3-Methylglutaric acid

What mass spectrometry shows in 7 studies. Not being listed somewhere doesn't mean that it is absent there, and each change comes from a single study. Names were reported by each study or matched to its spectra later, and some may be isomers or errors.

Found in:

- urine (Homo sapiens) | 4 studies
- feces (Gallus gallus) | 1 study
- blood plasma (Homo sapiens) | 1 study
- colon (Mus musculus) | 1 study